== Metabolites detected in mouse feces by negative-mode HILIC LC-MS ==

Feces were collected from mice used to study prediabetes: healthy controls, a prediabetic model, and prediabetic mice given the bacterium Bifidobacterium longum. This species was picked out from human gut microbiome data as distinguishing obese people with different degrees of glucose intolerance. The samples were profiled by untargeted liquid chromatography-mass spectrometry, and the names reported across all groups together are listed here without amounts.

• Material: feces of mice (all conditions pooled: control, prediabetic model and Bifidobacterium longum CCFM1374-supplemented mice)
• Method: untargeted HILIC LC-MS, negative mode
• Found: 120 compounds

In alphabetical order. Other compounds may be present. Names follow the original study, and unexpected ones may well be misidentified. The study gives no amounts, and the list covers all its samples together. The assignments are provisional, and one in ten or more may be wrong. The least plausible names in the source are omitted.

12-Ketolithocholic acid; 13-HODE; 2-Aminobutyric acid; 2-Methylbutyrylglycine; 2-Oxoadipic acid; 2-Oxobutanoic acid; 2-Oxoglutaric acid; 3-(3-Hydroxyphenyl)propanoic acid; 3-Methyl-2-oxobutanoic acid; 3-Methyl-2-oxovaleric acid; 4-Hydroxybenzoic acid; 4-Hydroxyphenylacetic acid; 7-Ketodeoxycholic acid; Acetylglycine; Adenine; Ala-Ala; Ala-Ile; Ala-Leu; Ala-Phe; Allantoin; alpha-Linolenic acid; Aspartic acid.
Benzoic acid; beta-Muricholic acid; Butyric acid; Chenodeoxycholic acid; Cholic acid; Creatinine; Cytidine; Cytosine; Dehydrolithocholic acid; Deoxycholic acid; Deoxyuridine; Desaminotyrosine; Dihomo-gamma-linolenic acid; Dihydrouridine; FA 20:1; FA 20:2; FA 22:4; FA 22:6; gamma-Glu-Gln; gamma-Glu-Glu; Gln-Leu; Glu-Leu.
Glu-Pro; Glu-Thr; Glu-Val; Glucose; Glucuronic acid; Gly-Ala; Gly-Leu; Gly-Val; Glyceric acid; Glycolic acid; Hexanoylglycine; Hippuric acid; Hydroxyisocaproic acid; Hydroxyphenyllactic acid; Hyocholic acid; Hypoxanthine; Ile-Leu; Ile-Tyr; Indoxyl sulfate; Isoleucine; Isovaleric acid; Kynurenic acid.
Lauric acid; Leu-Thr; Leu-Val; Lithocholic acid; Methionine; Myristic acid; N-Acetylalanine; N-Acetylaspartic acid; N-Acetylglucosamine; N-Acetylglutamic acid; N-Acetylleucine; N-Acetylmethionine; N-Acetylmuramic acid; N-Acetylneuraminic acid; N-Acetylphenylalanine; N2-Acetylornithine; Oleic acid; Orotic acid; p-Cresol sulfate; Pantothenic acid; Phenylacetic acid; Phenylacetylglycine.
Phenyllactic acid; Pro-Ala; Pro-Gly; Pro-Ile; Pro-Leu; Pseudouridine; Pyroglutamic acid; Pyruvic acid; Ribose; Ser-Ala; Ser-Glu; Suberic acid; Taurine; Tauro-beta-muricholic acid; Taurochenodeoxycholic acid; Taurodeoxycholic acid; Thr-Ala; Thr-Phe; Thr-Pro; Thr-Ser; Threonic acid; Thymidine.
Trp-Leu; Tyr-His; Uracil; Uric acid; Val-Ala; Val-Asp; Val-Met; Val-Ser; Valine; Xanthurenic acid.

Many of the compounds are bile acids, both primary and bacterially modified forms, including muricholic acids that are characteristic of rodents, together with taurine conjugates and keto derivatives. Gut microbial products of aromatic amino acid metabolism also feature, such as indoxyl sulfate, p-cresol sulfate, hippuric acid, phenylacetylglycine and desaminotyrosine, alongside many short dipeptides. The list pools all three groups, so it cannot show which compounds belong to any one condition.